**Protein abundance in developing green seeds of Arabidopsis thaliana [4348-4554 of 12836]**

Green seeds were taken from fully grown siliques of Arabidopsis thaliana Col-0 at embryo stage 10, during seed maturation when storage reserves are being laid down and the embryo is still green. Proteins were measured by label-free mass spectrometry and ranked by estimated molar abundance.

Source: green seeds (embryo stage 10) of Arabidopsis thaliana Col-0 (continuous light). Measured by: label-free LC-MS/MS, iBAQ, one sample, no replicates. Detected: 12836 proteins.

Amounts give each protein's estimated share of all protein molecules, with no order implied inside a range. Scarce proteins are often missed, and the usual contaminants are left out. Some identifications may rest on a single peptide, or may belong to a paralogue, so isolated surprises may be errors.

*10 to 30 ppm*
Abscisic-aldehyde oxidase (AAO3) [Q7G9P4]
Choline/ethanolaminephosphotransferase 1 (AAPT1) [O82567]
ABC transporter G family member 31 (ABCG31) [Q7PC88]
Acyl carrier protein 2, chloroplastic (ACP2) [P25701]
ACT domain-containing protein ACR11 (ACR11) [Q9FZ47]
ACT domain-containing protein ACR3 (ACR3) [O49285]
Arogenate dehydratase 3, chloroplastic (ADT3) [Q9ZUY3]
Probable ADP-ribosylation factor GTPase-activating protein AGD6 (AGD6) [Q9M354]
PHD finger protein ALFIN-LIKE 6 (AL6) [Q8S8M9]
AT-rich interactive domain-containing protein 5 (ARID5) [Q0WNR6]
Uncharacterized protein At1g03900 (At1g03900) [Q681Q7]
Ypt/Rab-GAP domain of gyp1p superfamily protein (At1g04830) [AT1G04830]
WAT1-related protein At1g09380 (At1g09380) [Q8GXB4]
Uncharacterized protein At1g16730 (At1g16730) [AT1G16730]
Uncharacterized protein At1g17030/F20D23_27 (At1g17030) [AT1G17030]
Exostosin family protein (At1g21480) [AT1G21480]
F17L21.9 (At1g27300) [AT1G27300]
GDSL esterase/lipase At1g28670 (At1g28670) [Q38894]
(thale cress) hypothetical protein (At1g29700) [AT1G29700]
AT1G42470
At1g47970 (At1g47970) [AT1G47970]
Calcium-dependent lipid-binding family protein (At1g48090) [AT1G48090]
Endoglucanase 5 (At1g48930) [Q9M995]
NAD-dependent epimerase/dehydratase domain-containing protein (At1g51410) [AT1G51410]
Ubiquitin-conjugating enzyme family protein (At1g51730) [AT1G51730]
Uncharacterized protein (At1g56423) [AT1G56423]
FAD/NAD(P)-binding oxidoreductase family protein (At1g57770) [AT1G57770]
Putative serpin/serine protease inhibitor (At1g64010) [AT1G64010]
Putative zinc finger protein At1g68190 (At1g68190) [Q9C9F4]
E3 ubiquitin-protein ligase RNF170-like protein (DUF 1232) (At1g72175) [AT1G72175]
At1g77550 (At1g77550) [AT1G77550]
AT1G79070
Peroxynitrite isomerase Rv2717c (At1g79260) [O64527]
GDSL esterase/lipase At2g03980 (At2g03980) [Q9SIF5]
At2g15240/F15A23.2 (At2g15240) [AT2G15240]
(thale cress) hypothetical protein (At2g20920) [AT2G20920]
At2g23110 (At2g23110) [AT2G23110]
AT2G30000
Benzoyl-CoA reductase subunit C, putative (DUF630 and DUF632) (At2g34670) [AT2G34670]
Chaperone protein dnaJ-like protein (At2g38000) [AT2G38000]
GPI transamidase component Gpi16 subunit family protein (At3g07140) [AT3G07140]
Histidine-tRNA ligase (At3g10250) [AT3G10250]
2-C-methyl-D-erythritol 4-phosphate cytidylyltransferase (At3g13410) [AT3G13410]
DNA-directed RNA polymerase subunit beta (At3g16200) [AT3G16200]
Pectinesterase inhibitor domain-containing protein (At3g17152) [AT3G17152]
AT3g17900/MEB5_12 (At3g17900) [AT3G17900]
(thale cress) hypothetical protein (At3g18790) [AT3G18790]
Aminopeptidase (DUF3754) (At3g19340) [AT3G19340]
Acyl-CoA N-acyltransferases (NAT) superfamily protein (At3g22560) [AT3G22560]
acid phosphatase (At3g44620) [AT3G44620]
Alpha/beta-Hydrolases superfamily protein (At3g47560) [AT3G47560]
GDSL esterase/lipase At3g48460 (At3g48460) [Q9STM6]
DNA binding protein (At3g52170) [AT3G52170]
AT3G52500
Ypt/Rab-GAP domain of gyp1p superfamily protein (At3g55020) [AT3G55020]
AT3G56430
(thale cress) hypothetical protein (At3g58660) [AT3G58660]
AT3G61980
Pectinesterase inhibitor domain-containing protein (At3g62820) [AT3G62820]
Fringe-like protein (At4g00295) [AT4G00295]
Transmembrane protein (At4g09970) [AT4G09970]
AT4G10860
Probable pectate lyase 15 (At4g13710) [Q944R1]
Heavy metal transport/detoxification superfamily protein (At4g16380) [AT4G16380]
Probable pre-mRNA-splicing factor ATP-dependent RNA helicase DEAH9 (At4g18465) [F4JRJ6]
Probable 3-hydroxyisobutyrate dehydrogenase, mitochondrial (At4g20930) [Q9SUC0]
Uncharacterized protein (At4g23885) [AT4G23885]
Uncharacterized GPI-anchored protein At4g28100 (At4g28100) [Q9SUC9]
Dem-like protein (At4g33400) [AT4G33400]
At4g33625 (At4g33625) [AT4G33625]
Transmembrane protein (At4g37820) [AT4G37820]
AT4G38040 protein (At4g38040) [AT4G38040]
DUF4057 domain-containing protein (At4g39860) [AT4G39860]
(thale cress) hypothetical protein (At5g01350) [AT5G01350]
Probable glycosyltransferase At5g03795 (At5g03795) [Q9FFN2]
aspartyl aminopeptidase (At5g04710) [AT5G04710]
Regulator of chromosome condensation (RCC1) family protein (At5g11580) [AT5G11580]
Probable methyltransferase PMT9 (At5g14430) [Q8VZV7]
Uncharacterized protein At5g14720 (At5g14720) [AT5G14720]
TOG domain-containing protein (At5g14790) [AT5G14790]
ATP-dependent (S)-NAD(P)H-hydrate dehydratase (At5g19150) [Q94AF2]
AT5G23200
AT5g23390/T32G24_2 (At5g23390) [AT5G23390]
Uncharacterized protein At5g24690 (At5g24690) [AT5G24690]
tRNA (guanine-N(7)-)-methyltransferase (At5g24840) [Q8GXB7]
AT5G44040
CASP-like protein 1B1 (At5g44550) [Q9FI10]
FAD-dependent oxidoreductase domain-containing protein 1 (At5g48440) [AT5G48440]
Polypyrimidine tract-binding protein homolog 2 (At5g53180) [Q9FGL9]
AT5G55210
(thale cress) hypothetical protein (At5g55640) [AT5G55640]
Uncharacterized protein At5g57000 (At5g57000) [AT5G57000]
P-loop containing nucleoside triphosphate hydrolases superfamily protein (At5g61450) [AT5G61450]
BAG family molecular chaperone regulator 8, chloroplastic (BAG1) [Q9LIB3]
BEACH domain-containing protein C2 (BCHC2) [F4IG73]
Probable glucan endo-1,3-beta-glucosidase BG3 (BG3) [F4J270]
Beta-galactosidase 1 (BGAL1) [Q9SCW1]
Protein BLISTER (BLI) [Q9LIQ9]
Serine/threonine-protein kinase BSK2 (BSK2) [Q9LS26]
Serine/threonine-protein kinase BSK5 (BSK5) [Q9FIL1]
Cinnamyl alcohol dehydrogenase 8 (CAD8) [Q02972]
Signal recognition particle 43 kDa protein, chloroplastic (CAO) [O22265]
Calmodulin-binding protein 60 B (CBP60B) [Q9FKL6]
Endoglucanase 8 (CEL1) [Q9CAC1]
Cellulose synthase A catalytic subunit 1 [UDP-forming] (CESA1) [O48946]
Dephospho-CoA kinase (COAE) [Q9ZQH0]
Calcium-dependent protein kinase 11 (CPK11) [Q39016]
Cullin-3A (CUL3A) [Q9ZVH4]
Probable carboxylesterase 13 (CXE13) [Q9SMM9]
Peptidyl-prolyl cis-trans isomerase CYP57 (CYP57) [Q6Q152]
Cytochrome P450 71A25 (CYP71A25) [Q9STK8]
Cytochrome P450 97B3, chloroplastic (CYP97B3) [O23365]
Cysteine proteinase inhibitor 3 (CYS3) [Q41906]
Derlin-2.2 (DER2.2) [Q9ZS88]
DAR GTPase 3, chloroplastic (DGP3) [Q8H1F6]
1-deoxy-D-xylulose-5-phosphate synthase, chloroplastic (DXS) [Q38854]
Golgi apparatus membrane protein-like protein ECHIDNA (ECH) [Q8LEK2]
Mitochondrial fission protein ELM1 (ELM1) [Q93YN4]
Elongator complex protein 5 (ELP5) [F4IQJ2]
Protein EMSY-LIKE 4 (EML4) [Q08A72]
Protein EARLY RESPONSIVE TO DEHYDRATION 15 (ERD15) [Q39096]
Protein EXORDIUM (EXO) [Q9ZPE7]
Expansin-A13 (EXPA13) [Q9M9P0]
Flap endonuclease 1 (FEN1) [O65251]
FIP1[V]-like protein (FIPS5) [F4KDH9]
Flavonol synthase 3 (FLS3) [Q9FFQ5]
Filament-like plant protein 6 (FPP6) [Q9C698]
Protein FRIABLE 1 (FRB1) [Q9LFC6]
ATPase GET3D, chloroplastic (GET3D) [Q6DYE4]
Heterodimeric geranylgeranyl pyrophosphate synthase large subunit 1, chloroplastic (GGPPS1) [P34802]
GBF-interacting protein 1 (GIP1) [Q8VZS6]
Glycerol-3-phosphate dehydrogenase [NAD(+)] GPDHC1, cytosolic (GPDHC1) [O22216]
Serine/threonine-protein kinase GRIK1 (GRIK1) [Q93V58]
Protein HIGH CHLOROPHYLL FLUORESCENCE PHENOTYPE 244, chloroplastic (HCF244) [O65502]
HMG-Y-related protein A (HMGA) [Q43386]
Protein HASTY 1 (HST1) [Q0WP44]
Alkaline/neutral invertase E, chloroplastic (INVE) [Q9FK88]
Inositol-3-phosphate synthase isozyme 2 (IPS2) [Q38862]
Protein IQ-DOMAIN 2 (IQD2) [Q93ZH7]
Protein IQ-DOMAIN 30 (IQD30) [Q501D2]
Probable esterase KAI2 (KAI2) [Q9SZU7]
3-ketoacyl-CoA synthase 2 (KCS2) [Q5XEP9]
SNARE-interacting protein KEULE (KEU) [Q9C5X3]
Kinesin-like protein KIN-7K, chloroplastic (KIN7K) [F4J8L3]
ATP-dependent DNA helicase 2 subunit KU80 (KU80) [Q9FQ09]
Protein LONG AFTER FAR-RED 3 (LAF3) [A0A1I9LN01]
La-related protein 1A (LARP1A) [Q940X9]
La-related protein 1C (LARP1C) [Q94K80]
La-related protein 6A (LARP6A) [Q94A38]
La-related protein 6B (LARP6B) [O80567]
Phospholipase A(1) LCAT3 (LCAT3) [Q93V61]
DNA ligase 1 (LIG1) [Q42572]
1-acyl-sn-glycerol-3-phosphate acyltransferase LPAT1, chloroplastic (LPAT1) [Q8GXU8]
Target of rapamycin complex subunit LST8-1 (LST8-1) [Q9LV27]
Mediator of RNA polymerase II transcription subunit 9 (MED9) [Q8RWA2]
Elongation factor G-2, mitochondrial (MEFG2) [F4IW10]
Peptide methionine sulfoxide reductase B3 (MSRB3) [Q9M0Z6]
Metal tolerance protein 1 (MTP1) [Q9ZT63]
NADH kinase (NADK3) [Q500Y9]
DNA-directed RNA polymerases IV and V subunit 2 (NRPD2) [Q9LK40]
Protein NTM1-like 9 (NTL9) [F4JN35]
Nudix hydrolase 19, chloroplastic (NUDT19) [Q94A82]
Outer envelope pore protein 24A, chloroplastic (OEP24A) [Q1H5C9]
Light-harvesting complex-like protein OHP2, chloroplastic (OHP2) [Q9FEC1]
Methionine--tRNA ligase, chloroplastic/mitochondrial (OVA1) [Q9M2T9]
Delta-1-pyrroline-5-carboxylate synthase A (P5CSA) [P54887]
Serine/threonine-protein kinase PBL27 (PBL27) [Q1PDV6]
Peroxidase 24 (PER24) [Q9ZV04]
Peroxisome biogenesis protein 5 (PEX5) [Q9FMA3]
Phosphopantothenate--cysteine ligase 1 (PPCS1) [Q8GXR5]
Precursor of elicitor peptide 1 (PROPEP1) [Q9LV87]
Protein PTST homolog 3, chloroplastic (PTST) [F4KFB3]
Ras-related protein RABG3c (RABG3C) [Q9LW76]
Ran-binding protein 1 homolog b (RANBP1B) [Q8RWG8]
Transcription initiation factor IIF subunit alpha (RAP74) [Q9SU25]
RING-box protein 1a (RBX1A) [Q940X7]
RNA-dependent RNA polymerase 1 (RDR1) [Q9LQV2]
Protein REDUCED CHLOROPLAST COVERAGE 2 (REC2) [F4JKH6]
Protein RER1B (RER1B) [O48671]
Tyrosine-protein phosphatase RLPH2 (RLPH2) [Q9SR62]
Protein RMD5 homolog (RMD5) [Q9T075]
DNA glycosylase/AP lyase ROS1 (ROS1) [Q9SJQ6]
Large ribosomal subunit protein bL21m (RPL21M) [Q8L9A0]
Serine/arginine-rich splicing factor RSZ22A (RSZ22A) [Q9SJA6]
Reticulon-like protein B13 (RTNLB13) [O64837]
Stearoyl-[acyl-carrier-protein] 9-desaturase 2, chloroplastic (S-ACP-DES2) [Q9M881]
Probable phosphoinositide phosphatase SAC9 (SAC9) [Q7XZU0]
Protein transport protein Sec61 subunit gamma-3 (SEC61G3) [Q9SMP2]
Suppressor of mec-8 and unc-52 protein homolog 1 (SMU1) [Q8W117]
Stromal processing peptidase, chloroplastic (SPP) [Q9FIH8]
Starch synthase 2, chloroplastic/amyloplastic (SS2) [Q9MAC8]
Probable starch synthase 4, chloroplastic/amyloplastic (SS4) [Q0WVX5]
Probable glycosyltransferase STELLO2 (STL2) [Q9SCN0]
SUPPRESSOR-OF-WHITE-APRICOT/SURP RNA-binding domain containing protein 1 (SWAP1) [O49570]
Tryptophan aminotransferase-related protein 4 (TAR4) [Q93Z38]
Transcription initiation factor IIB-1 (TFIIB1) [P48512]
Transmembrane 9 superfamily member 4 (TMN4) [Q9FHT4]
Tobamovirus multiplication protein 2A (TOM2A) [Q9C5W7]
Two pore calcium channel protein 1 (TPC1) [Q94KI8]
TPR1 [AT4G30480]
Probable alpha,alpha-trehalose-phosphate synthase [UDP-forming] 10 (TPS10) [O80738]
Splicing factor U2af small subunit B (U2AF35B) [Q9FMY5]
Ubiquitin-conjugating enzyme E2 32 (UBC32) [Q9LSP7]
Ubiquitin carboxyl-terminal hydrolase 5 (UBP5) [O22207]
UDP-galactose/UDP-glucose transporter 2 (UTR2) [Q29Q28]
LIM domain-containing protein WLIM1 (WLIM1) [Q94JX5]
Xyloglucan 6-xylosyltransferase 1 (XXT1) [Q9LZJ3]